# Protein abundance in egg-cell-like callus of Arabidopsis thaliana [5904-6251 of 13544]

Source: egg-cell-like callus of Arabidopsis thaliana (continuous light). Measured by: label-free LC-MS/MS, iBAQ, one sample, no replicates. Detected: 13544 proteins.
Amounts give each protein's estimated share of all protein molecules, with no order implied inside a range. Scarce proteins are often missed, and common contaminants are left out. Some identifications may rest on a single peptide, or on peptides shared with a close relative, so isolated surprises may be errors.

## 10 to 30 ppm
  ABCC14 (ABC transporter C family member 14) [Q9LZJ5]
  ABIL3 (Protein ABIL3) [Q6NMC6]
  ACP4 (Acyl carrier protein 4, chloroplastic) [Q9SW21]
  ADA2B (Transcriptional adapter ADA2b) [Q9ATB4]
  ADT1 (Arogenate dehydratase/prephenate dehydratase 1, chloroplastic) [Q9SA96]
  AERO2 (Endoplasmic reticulum oxidoreductin-2) [Q7X9I4]
  AHL11 (AT-hook motif nuclear-localized protein 11) [Q8L7L5]
  AKR4C9 (NADPH-dependent aldo-keto reductase, chloroplastic) [Q0PGJ6]
  ALT3 (Acyl-acyl carrier protein thioesterase ATL3, chloroplastic) [Q8W583]
  AMP1 (Probable glutamate carboxypeptidase AMP1) [Q9M1S8]
  AP1M1 (AP-1 complex subunit mu-1) [Q9SAC9]
  APC7 (Anaphase-promoting complex subunit 7) [Q8VY89]
  APE1L (DNA-(apurinic or apyrimidinic site) endonuclease) [Q5XF07]
  APL2 (Glucose-1-phosphate adenylyltransferase large subunit 2, chloroplastic) [P55230]
  ARAC4 (Rac-like GTP-binding protein ARAC4) [Q38919]
  ARAD2 (Probable arabinosyltransferase ARAD2) [Q9FLA5]
  ARI13 (Probable E3 ubiquitin-protein ligase ARI13) [Q9FFN9]
  ARP6 (Actin-related protein 6) [Q8LGE3]
  ASK10 (Shaggy-related protein kinase kappa) [Q39019]
  At1g01930 (Uncharacterized protein At1g01930) [AT1G01930]
  At1g02270 (Uncharacterized calcium-binding protein At1g02270) [O81916]
  At1g02360 (Glycoside hydrolase family 19 catalytic domain-containing protein) [AT1G02360]
  At1g04350 (1-aminocyclopropane-1-carboxylate oxidase homolog 6) [P93824]
  At1g06010 (Basic leucine zipper/W2 domain protein) [AT1G06010]
  At1g06790 (DNA-directed RNA polymerase subunit) [AT1G06790]
  At1g07080 (At1g07080/F10K1_15) [AT1G07080]
  At1g08125 (S-adenosyl-L-methionine-dependent methyltransferases superfamily protein) [AT1G08125]
  At1g09520 ((thale cress) hypothetical protein) [AT1G09520]
  At1g09910 (rhamnogalacturonan endolyase) [AT1G09910]
  At1g11390 (Protein kinase superfamily protein) [AT1G11390]
  At1g15060 (Alpha/beta hydrolase family protein) [AT1G15060]
  At1g20770 (Vacuolar ATPase assembly protein VMA22) [AT1G20770]
  At1g32190 (palmitoyl-protein hydrolase) [AT1G32190]
  AT1G42470
  AT1G45688
  At1g48210 (Protein kinase superfamily protein) [AT1G48210]
  At1g49920 (MuDR family transposase) [AT1G49920]
  At1g52770 (At1g52770) [AT1G52770]
  At1g53880 (Translation initiation factor eIF2B subunit alpha) [AT1G53880]
  At1g58430 (GDSL esterase/lipase At1g58430) [Q9C648]
  At1g59710 (Actin cross-linking protein (DUF569)) [AT1G59710]
  At1g62850 (Class I peptide chain release factor) [AT1G62850]
  At1g63010 (SPX domain-containing membrane protein At1g63010) [Q2V4F9]
  At1g64330 (At1g64330) [AT1G64330]
  At1g64600 (At1g64600) [AT1G64600]
  At1g69020 (Prolyl endopeptidase) [AT1G69020]
  AT1G70200
  At1g71790 (F-actin-capping protein subunit beta) [Q9M9G7]
  At1g72410 (COP1-interacting protein-like protein) [AT1G72410]
  At1g72480 (Uncharacterized protein At1g72480) [AT1G72480]
  At1g73200 (SMP-LTD domain-containing protein) [AT1G73200]
  At1g73350 (Ankyrin repeat protein) [AT1G73350]
  At1g80180 (MAPK kinase substrate protein At1g80180) [Q9SSC1]
  At1g80720 (At1g80720) [AT1G80720]
  At2g01130 (DExH-box ATP-dependent RNA helicase DExH5, mitochondrial) [F4IM84]
  At2g04740 (BTB/POZ domain-containing protein At2g04740) [Q9SJ85]
  At2g15630 (Pentatricopeptide repeat-containing protein At2g15630, mitochondrial) [Q9ZQF1]
  At2g17350 (At2g17350) [AT2G17350]
  At2g17695 (UPF0548 protein At2g17695) [Q8GXB1]
  At2g18720 (protein-synthesizing GTPase) [AT2G18720]
  At2g20050/At2g20040 (Protein phosphatase 2C and cyclic nucleotide-binding/kinase domain-containing protein) [Q9SL76]
  At2g25100 (Ribonuclease H2 subunit A) [Q9SEZ6]
  At2g25570 (Binding protein) [AT2G25570]
  AT2G30160
  At2g32380 (At2g32380) [AT2G32380]
  AT2G34510
  At2g40140 (Zinc finger CCCH domain-containing protein 29) [Q9XEE6]
  At2g40240 (Pentatricopeptide repeat-containing protein At2g40240, mitochondrial) [Q9S733]
  At2g43235 (Phosphoribosylformylglycinamidine synthase) [AT2G43235]
  At2g43320 ((thale cress) hypothetical protein) [AT2G43320]
  At2g47020 (Peptide chain release factor 1, mitochondrial) [A2RVR7]
  AT3G01890
  At3g05520 (F-actin-capping protein subunit alpha) [O82631]
  At3g06920 (Pentatricopeptide repeat-containing protein At3g06920) [Q9M907]
  At3g09490 (Uncharacterized protein) [AT3G09490]
  AT3G12510
  AT3G13670
  At3g15020 (Malate dehydrogenase 2, mitochondrial) [Q9LKA3]
  At3g15610 (Serine-threonine kinase receptor-associated protein) [AT3G15610]
  At3g16760 (At3g16760) [AT3G16760]
  At3g17420 (Probable receptor-like protein kinase At3g17420) [Q9LRP3]
  At3g20040 (Hexokinase-4) [Q56XE8]
  At3g22670 (Pentatricopeptide repeat-containing protein At3g22670, mitochondrial) [Q9LUJ4]
  At3g24080 (KRR1 family protein) [AT3G24080]
  At3g24315 (Sec20 C-terminal domain-containing protein) [AT3G24315]
  At3g25430 (Poly(A)-specific ribonuclease PARN-like) [Q8W4C3]
  At3g48540 (dCMP deaminase) [AT3G48540]
  At3g51470 (Probable protein phosphatase 2C 47) [Q9SD02]
  At3g51620 (Uncharacterized protein At3g51620) [AT3G51620]
  At3g57360 ((thale cress) hypothetical protein) [AT3G57360]
  At3g60260 ((thale cress) hypothetical protein) [AT3G60260]
  At3g61690 (Uncharacterized protein) [AT3G61690]
  At4g01590 (DNA-directed RNA polymerase III subunit) [AT4G01590]
  At4g02360 (T14P8.17) [AT4G02360]
  At4g03120 (U1 small nuclear ribonucleoprotein C) [Q56XE4]
  AT4G10060
  At4g10955 (GDSL esterase/lipase At4g10955) [Q680C0]
  At4g13040 (Ethylene-responsive transcription factor-like protein At4g13040) [Q56XP9]
  At4g14385 (Chromatin modification-related protein MEAF6) [AT4G14385]
  AT4G15960
  At4g16380 (Heavy metal transport/detoxification superfamily protein) [AT4G16380]
  AT4G17010
  AT4G17100
  At4g18460 (D-aminoacyl-tRNA deacylase) [AT4G18460]
  At4g22320 (Golgin family A protein) [AT4G22320]
  At4g23470 (PLAC8 family protein) [AT4G23470]
  At4g23540 (ARM repeat superfamily protein) [AT4G23540]
  At4g24380 (Dihydrofolate reductase) [AT4G24380]
  At4g26450 (Uncharacterized protein At4g26450) [P0CB21]
  At4g27270 (Probable NAD(P)H dehydrogenase (quinone) FQR1-like 1) [Q6NQE2]
  At4g27750 (ISI1) [AT4G27750]
  At4g33930 (Cupredoxin superfamily protein) [AT4G33930]
  At4g34310 (Alpha/beta-Hydrolases superfamily protein) [AT4G34310]
  At4g35500 (non-specific serine/threonine protein kinase) [AT4G35500]
  At5g07900 ((thale cress) hypothetical protein) [AT5G07900]
  At5g07970 (Uncharacterized protein At5g07970) [AT5G07970]
  At5g08565 (Transcription elongation factor SPT4 homolog 1) [Q8LCQ3]
  At5g10020 (Probable inactive receptor kinase At5g10020) [Q0WR59]
  AT5G10700
  At5g11760 ((thale cress) hypothetical protein) [AT5G11760]
  At5g11970 (ABC family ABC transporter, putative (DUF3511)) [AT5G11970]
  At5g14120 ((thale cress) hypothetical protein) [AT5G14120]
  At5g14680 (Adenine nucleotide alpha hydrolases-like superfamily protein) [AT5G14680]
  At5g15680 ((thale cress) hypothetical protein) [AT5G15680]
  At5g18940 (At5g18940) [AT5G18940]
  At5g19950 (Tudor domain protein (DUF1767)) [AT5G19950]
  At5g19960 (Glycine-rich RNA-binding protein, putative) [AT5G19960]
  At5g20120 (At5g20120) [AT5G20120]
  AT5G22820
  AT5G22850
  At5g23930 (Mitochondrial transcription termination factor family protein) [AT5G23930]
  At5g25080 (Nuclear nucleic acid-binding protein C1D) [AT5G25080]
  At5g27395 (Large ribosomal subunit protein mL45) [AT5G27395]
  At5g28220 (ER membrane protein complex subunit 2) [AT5G28220]
  At5g30490 ((thale cress) hypothetical protein) [AT5G30490]
  AT5G37530
  At5g39840 (DExH-box ATP-dependent RNA helicase DExH18, mitochondrial) [F4KFV7]
  AT5G40270
  AT5G41020
  AT5G42090
  At5g47090 (AT5g47090/K14A3_4) [AT5G47090]
  At5g47190 (Large ribosomal subunit protein bL19cy) [Q8RXX5]
  At5g49110 (Fanconi anemia group I-like protein) [AT5G49110]
  At5g49215 (Pectin lyase-like superfamily protein) [AT5G49215]
  At5g52370 (28S ribosomal S34 protein) [AT5G52370]
  AT5G53150
  AT5G54940
  At5g58200 (Phosphoesterase) [AT5G58200]
  At5g58300 (Probable inactive receptor kinase At5g58300) [Q9LVM0]
  At5g58950 (At5g58950) [AT5G58950]
  At5g60170 (RNA binding (RRM/RBD/RNP motifs) family protein) [AT5G60170]
  At5g64030 (Probable methyltransferase PMT26) [Q8L7V3]
  At5g65240 (Probable LRR receptor-like serine/threonine-protein kinase At5g65240) [C0LGX1]
  At5g65880 (At5g65880) [AT5G65880]
  At5g65910 (BSD domain-containing protein) [AT5G65910]
  ATG6 (Beclin-1-like protein) [Q9M367]
  ATG8D (Autophagy-related protein 8d) [Q9SL04]
  ATG8F (Autophagy-related protein 8f) [Q8VYK7]
  ATHB-15 (Homeobox-leucine zipper protein ATHB-15) [Q9ZU11]
  ATI1 (ATG8-interacting protein 1) [O82775]
  ATMAP4K [AT1G53165]
  ATR3 (NADPH-dependent diflavin oxidoreductase 1) [Q6NPS8]
  AUG2 (AUGMIN subunit 2) [O48767]
  BBR (E3 ubiquitin ligase BIG BROTHER-related) [Q9LT17]
  BCAT7 (Putative branched-chain-amino-acid aminotransferase 7) [Q9LPM8]
  BHLH7 (Transcription factor bHLH7) [Q93Y00]
  BRL1 (Serine/threonine-protein kinase BRI1-like 1) [Q9ZWC8]
  BZIP30 (bZIP transcription factor 30) [Q9SIG8]
  BZIP68 (bZIP transcription factor 68) [Q84LG2]
  CAMTA4 (Calmodulin-binding transcription activator 4) [Q9FYG2]
  CCB2 (Protein COFACTOR ASSEMBLY OF COMPLEX C SUBUNIT B CCB2, chloroplastic) [Q9FJ81]
  CCME (Cytochrome c-type biogenesis protein CcmE homolog, mitochondrial) [Q96326]
  CCMFN1 (Cytochrome c biogenesis CcmF N-terminal-like mitochondrial protein 1) [Q9T6H8]
  CDKB2-1 (Cyclin-dependent kinase B2-1) [Q8LF80]
  CFM9 (CRM-domain containing factor CFM9, mitochondrial) [Q9LT57]
  ChlADR2 (NADPH-dependent aldehyde reductase 2, chloroplastic) [Q9SQR2]
  CHR10 (Probable helicase CHR10) [F4IV45]
  CID4 (Polyadenylate-binding protein-interacting protein 4) [Q94AM9]
  COX17-2 (Cytochrome c oxidase copper chaperone 2) [Q94FT1]
  CURT1B (Protein CURVATURE THYLAKOID 1B, chloroplastic) [Q8LCA1]
  CYP711A1 (Cytochrome P450 711A1) [B9DFU2]
  CYTC-2 (Cytochrome c-2) [Q9T0G2]
  D6PKL1 (Serine/threonine-protein kinase D6PKL1) [Q9SUA3]
  DELTA-ADR (AP-3 complex subunit delta) [Q9C744]
  EDD1 (Glycine--tRNA ligase, chloroplastic/mitochondrial 2) [Q8L785]
  EML2 (Protein EMSY-LIKE 2) [Q9FG29]
  ENGASE2 (Cytosolic endo-beta-N-acetylglucosaminidase 2) [Q9SRL4]
  ENP1 (Bystin) [Q8RWS4]
  ENY (Zinc finger protein ENHYDROUS) [Q9LVQ7]
  EZA1 (Histone-lysine N-methyltransferase EZA1) [Q9ZSM8]
  FAO4B (Long-chain-alcohol oxidase FAO4B) [Q94BP3]
  FH14 (Formin-like protein 14) [Q9C6S1]
  FH7 (Formin-like protein 7) [Q9XIE0]
  FLU (Protein FLUORESCENT IN BLUE LIGHT, chloroplastic) [Q940U6]
  FRL3 (FRIGIDA-like protein 3) [Q67ZB3]
  FRS12 (Protein FAR1-RELATED SEQUENCE 12) [Q3E7I5]
  FTSH12 (ATP-dependent zinc metalloprotease FTSH 12, chloroplastic) [Q9SAJ3]
  GAE6 (UDP-glucuronate 4-epimerase 6) [Q9LIS3]
  GET3D (ATPase GET3D, chloroplastic) [Q6DYE4]
  GFL (109 kDa U5 small nuclear ribonucleoprotein component GFL) [F4JWP9]
  GGH1 (Gamma-glutamyl hydrolase 1) [Q9SYL6]
  GGP3 (Gamma-glutamyl peptidase 3) [Q9M0A5]
  GID1A (Gibberellin receptor GID1A) [Q9MAA7]
  GSTU3 (Glutathione S-transferase U3) [Q9ZW28]
  GSTU4 (Glutathione S-transferase U4) [Q9ZW27]
  GT-3A (Trihelix transcription factor GT-3a) [Q9SDW0]
  GTE3 (Transcription factor GTE3, chloroplastic) [Q9S7T1]
  HUB2 (E3 ubiquitin-protein ligase BRE1-like 2) [Q9C895]
  INO80 (Chromatin-remodeling ATPase INO80) [Q8RXS6]
  IPS2 (Inositol-3-phosphate synthase isozyme 2) [Q38862]
  IRX14 (Beta-1,4-xylosyltransferase IRX14) [Q8L707]
  JMJ29 (Lysine-specific demethylase JMJ29) [C0SV12]
  KIN13A (Kinesin-like protein KIN-13A) [Q940B8]
  KIN5C (Kinesin-like protein KIN-5C) [P82266]
  KMS1 (Vacuole membrane protein KMS1) [Q5XF36]
  LARP1B (La-related protein 1B) [Q8RWR2]
  LECRK17 (L-type lectin-domain containing receptor kinase I.7) [Q9LSS0]
  LESV (Protein LIKE EARLY STARVATION, chloroplastic) [Q5EAH9]
  LOG2 (Probable E3 ubiquitin-protein ligase LOG2) [Q9S752]
  LRR-RLK (Probable leucine-rich repeat receptor-like serine/threonine-protein kinase At3g14840) [C0LGN2]
  LSF1 (Phosphoglucan phosphatase LSF1, chloroplastic) [F4J117]
  MBD4 (Methyl-CpG-binding domain-containing protein 4) [Q9LYB9]
  MED21 (Mediator of RNA polymerase II transcription subunit 21) [C0LU16]
  MED23 (Mediator of RNA polymerase II transcription subunit 23) [F4I4P3]
  MKK3 (Mitogen-activated protein kinase kinase 3) [O80396]
  MSRB1 (Peptide methionine sulfoxide reductase B1, chloroplastic) [Q9C8M2]
  MTACP1 (Acyl carrier protein 1, mitochondrial) [P53665]
  NAC019 (NAC domain-containing protein 19) [Q9C932]
  NAGS1 (Probable amino-acid acetyltransferase NAGS1, chloroplastic) [Q84JF4]
  NET1D (Protein NETWORKED 1D) [F4HZB5]
  NIFU2 (NifU-like protein 2, chloroplastic) [Q93W20]
  NPGR2 (Protein NPGR2) [Q66GN3]
  NRPC1 (DNA-directed RNA polymerase III subunit 1) [F4JXF9]
  OFUT1 (O-fucosyltransferase 1) [Q8W486]
  OTP51 (Pentatricopeptide repeat-containing protein At2g15820, chloroplastic) [Q9XIL5]
  P4H10 (Probable prolyl 4-hydroxylase 10) [F4JZ24]
  PAB (Protein IN CHLOROPLAST ATPASE BIOGENESIS, chloroplastic) [Q94JY0]
  PABN3 (Polyadenylate-binding protein 3) [Q9LX90]
  PARN (Poly(A)-specific ribonuclease PARN) [Q9LG26]
  PER47 (Peroxidase 47) [Q9SZB9]
  PHL7 (Myb family transcription factor PHL7) [Q9SJW0]
  PI4KA1 (Phosphatidylinositol 4-kinase alpha 1) [Q9SXA1]
  PIAL1 (E4 SUMO-protein ligase PIAL1) [A0A0A7EPL0]
  PLC4 (Phosphoinositide phospholipase C 4) [Q944C1]
  PME1 (Pectinesterase 1) [Q43867]
  PME51 (Probable pectinesterase/pectinesterase inhibitor 51) [Q9LXD9]
  PME61 (Probable pectinesterase/pectinesterase inhibitor 61) [Q9FK05]
  PRP40C (Pre-mRNA-processing protein 40C) [Q9LT25]
  PRT6 (E3 ubiquitin-protein ligase PRT6) [F4KCC2]
  PUB44 (U-box domain-containing protein 44) [Q9LM76]
  PUB62 (U-box domain-containing protein 62) [Q6DBN5]
  QCT (Glutaminyl-peptide cyclotransferase) [Q84WV9]
  RH25 (DEAD-box ATP-dependent RNA helicase 25) [Q94C75]
  RPL12A (Large ribosomal subunit protein uL11z) [P50883]
  RST1 (Protein RST1) [Q7XZF5]
  RUG3 (RCC1 domain-containing protein RUG3, mitochondrial) [Q9FJG9]
  SAC3B (SAC3 family protein B) [F4JAU2]
  SAC8 (Phosphoinositide phosphatase SAC8) [Q96328]
  SAC9 (Probable phosphoinositide phosphatase SAC9) [Q7XZU0]
  SBH1 (Sphinganine C4-monooxygenase 1) [Q8VYI1]
  SCL18 (Scarecrow-like protein 18) [Q9ZWC5]
  SDHAF2 (Succinate dehydrogenase assembly factor 2, mitochondrial) [Q9FI44]
  SIA2 (Sialyltransferase-like protein 2) [Q8RY00]
  SIN2 (Short integuments 2, mitochondrial) [Q8L607]
  SIZ1 (E3 SUMO-protein ligase SIZ1) [Q680Q4]
  SLT1 [AT2G37570]
  SNL6 (Paired amphipathic helix protein Sin3-like 6) [Q9XIK6]
  SPL2 (E3 ubiquitin-protein ligase SPL2) [Q9SYH3]
  SPX1 (SPX domain-containing protein 1) [Q8LBH4]
  SS2 (Starch synthase 2, chloroplastic/amyloplastic) [Q9MAC8]
  STR11 (Rhodanese-like domain-containing protein 11, chloroplastic) [Q0WWT7]
  STR7 (Rhodanese-like domain-containing protein 7) [Q1JPN0]
  SWC4 (SWR1-complex protein 4) [Q8VZL6]
  SWEETIE (Protein SWEETIE) [F4HRS2]
  SYP43 (Syntaxin-43) [Q9SUJ1]
  SYTF [AT3G18370]
  TAF12 (Transcription initiation factor TFIID subunit 12) [Q9SR71]
  TAF9 (Transcription initiation factor TFIID subunit 9) [Q9SYH2]
  TCP9 (Transcription factor TCP9) [O64647]
  TEL2 [AT1G67770]
  TOM2AH1 (Tetraspanin-20) [Q9SVU4]
  TRO (Protein TRAUCO) [Q9C8J7]
  UBP8 (Ubiquitin carboxyl-terminal hydrolase 8) [Q9C585]
  UBP9 (Ubiquitin carboxyl-terminal hydrolase 9) [Q93Y01]
  UDP-GALT1 (UDP-galactose transporter 1) [Q9C521]
  UGT71C4 (Flavonol 3-O-glucosyltransferase UGT71C4) [Q9LML6]
  UKL4 (Uridine kinase-like protein 4) [O65583]
  UNE12 (Transcription factor UNE12) [O22768]
  UTR6 (CMP-sialic acid transporter 3) [Q9C5H6]
  VHA-E3 (V-type proton ATPase subunit E3) [P0CAN7]
  VIP2 (Inositol hexakisphosphate and diphosphoinositol-pentakisphosphate kinase VIP2) [Q84WW3]
  VPS34 (Phosphatidylinositol 3-kinase VPS34) [P42339]
  WCRKC2 (Thioredoxin-like 3-2, chloroplastic) [Q8VZT6]
  WIN2 (Probable protein phosphatase 2C 59) [Q8RXV3]
  XK1 (D-ribulose kinase) [Q8L794]
  XPB2 (General transcription and DNA repair factor IIH helicase/translocase subunit XPB2) [Q9FUG4]

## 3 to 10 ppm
  ALG11 (GDP-Man:Man(3)GlcNAc(2)-PP-Dol alpha-1,2-mannosyltransferase) [Q9XEE9]
  At1g01440 ((thale cress) hypothetical protein) [AT1G01440]
  At1g05070 (At1g05070/T7A14_6) [AT1G05070]
  At1g11330 (G-type lectin S-receptor-like serine/threonine-protein kinase At1g11330) [Q9SXB8]
  At1g13160 (Protein SDA1) [AT1G13160]
  At1g19480 (HhH-GPD domain-containing protein) [AT1G19480]
  At1g21200 (F16F4.11 protein) [AT1G21200]
  AT1G25570
  At1g30890 (Integral membrane HRF1 family protein) [AT1G30890]
  At1g62120 (Mitochondrial transcription termination factor family protein) [AT1G62120]
  At1g66800 (NAD(P)-binding Rossmann-fold superfamily protein) [AT1G66800]
  At2g33600 (CRL2) [AT2G33600]
  At2g37160 (Uncharacterized protein At2g37160) [AT2G37160]
  At2g47680 (DExH-box ATP-dependent RNA helicase DExH8) [O22243]
  At3g20720 (Amino-terminal region of chorein) [AT3G20720]
  AT3G26780
  At3g59090 (THH1/TOM1/TOM3 domain-containing protein) [AT3G59090]
  At4g08455 (BTB/POZ domain-containing protein At4g08455) [Q6DBN1]
  At4g10300 ((S)-ureidoglycine aminohydrolase cupin domain-containing protein) [AT4G10300]
  At4g16710 ((thale cress) hypothetical protein) [AT4G16710]
  At4g17760 ((thale cress) hypothetical protein) [AT4G17760]
  At4g28100 (Uncharacterized GPI-anchored protein At4g28100) [Q9SUC9]
  At4g30990 (ARM repeat superfamily protein) [AT4G30990]
  At5g27410 (Branched-chain-amino-acid aminotransferase-like protein 2) [Q9ASR4]
  At5g52420 (DUF7733 domain-containing protein) [AT5G52420]
  At5g65960 (Uncharacterized protein) [AT5G65960]
  ATL45 (Probable E3 ubiquitin-protein ligase ATL45) [Q9ZT49]
  BZIP18 (bZIP transcription factor 18) [O22873]
  CBSDUFCH1 (Putative DUF21 domain-containing protein At3g13070, chloroplastic) [Q9LK65]
  EML (Embryogenesis-like protein) [Q9M9H3]
  FLA4 (Fasciclin-like arabinogalactan protein 4) [Q9SNC3]
  GAUT3 (Probable galacturonosyltransferase 3) [Q0WQD2]
  HDA18 (Histone deacetylase 18) [Q8LRK8]
  ICU11 (2-oxoglutarate and iron-dependent oxygenase domain-containing protein ICU11) [Q3ED68]
  IDN2 (Protein INVOLVED IN DE NOVO 2) [Q8VZ79]
  ITPK2 (Inositol-tetrakisphosphate 1-kinase 2) [O81893]
  NRPE7 (DNA-directed RNA polymerase V subunit 7) [A6QRA1]
  NUP98B (Nuclear pore complex protein NUP98B) [F4ID16]
  ORP3A (Oxysterol-binding protein-related protein 3A) [Q9LZM1]
  P4H1 (Prolyl 4-hydroxylase 1) [Q9ZW86]
  PDPK1 (3-phosphoinositide-dependent protein kinase 1) [Q9XF67]
  QUA2 (Probable pectin methyltransferase QUA2) [Q9C9Q8]
  RLK7 (Receptor-like protein kinase 7) [F4I2N7]
  RPL21 (Large ribosomal subunit protein bL21c) [P51412]
  SNL3 (Paired amphipathic helix protein Sin3-like 3) [O48686]
  STP12 (Sugar transport protein 12) [O65413]
  STP4 (Sugar transport protein 4) [Q39228]
  SUB (Protein STRUBBELIG) [Q8RWZ1]
  TIM23-1 (Mitochondrial import inner membrane translocase subunit TIM23-1) [Q9LNQ1]
  TUN (UDP-glycosyltransferase TURAN) [Q8L7M0]
  VHA-G2 (V-type proton ATPase subunit G2) [O82629]
  XLG3 (Extra-large guanine nucleotide-binding protein 3) [Q9C516]